Title: Plasma triacylglycerol species in leptin-deficient ob/ob versus wild-type mice on chow

Male ob/ob mice, which lack leptin and are hyperphagic and obese, were compared with wild-type C57BL/6J mice, both on a carbohydrate-rich chow diet until 4 months of age. Excess carbohydrate drives hepatic de novo lipogenesis, which produces mainly palmitate and oleate, and the liver exports the resulting triacylglycerols in VLDL. Plasma lipids were measured by direct-infusion mass spectrometry, which reports each triacylglycerol by total acyl carbons and double bonds.

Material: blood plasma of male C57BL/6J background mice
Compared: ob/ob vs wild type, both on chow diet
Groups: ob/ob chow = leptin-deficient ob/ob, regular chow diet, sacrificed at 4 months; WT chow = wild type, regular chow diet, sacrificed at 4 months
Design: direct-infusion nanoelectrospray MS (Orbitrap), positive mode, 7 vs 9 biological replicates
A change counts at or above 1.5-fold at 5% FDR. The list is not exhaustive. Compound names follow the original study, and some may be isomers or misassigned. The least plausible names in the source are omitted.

Of 35 compounds tested, 4 were higher and 10 lower in “ob/ob chow” than in “WT chow”.

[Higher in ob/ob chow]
TG 54:3 [5.9x, 7/7 agree]
TG 56:3 [4.7x, 7/7 agree]
TG 52:2 [3.6x, 7/7 agree]
TG 50:1 [2.3x, 7/7 agree]

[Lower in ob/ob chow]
TG 52:5 [9.5x, 7/7 agree]
TG 56:9 [8.6x, 7/7 agree]
TG 58:10 [6.1x, 7/7 agree]
TG 52:4 [3.5x, 7/7 agree]
TG 58:9 [3.2x, 7/7 agree]
TG 56:8 [3x, 7/7 agree]
TG 52:6 [3x, 7/7 agree]
TG 54:7 [2.8x, 7/7 agree]
TG 54:5 [1.8x, 7/7 agree]
TG 54:6 [1.7x, 7/7 agree]

The species that rise in ob/ob plasma (TG 54:3, 56:3, 52:2, 50:1) carry few double bonds, while highly unsaturated species such as TG 52:5, 56:9 and 58:10 fall. This fits a greater contribution of newly made saturated and monounsaturated fatty acids to circulating triacylglycerols. Each sum composition can include several fatty acid combinations.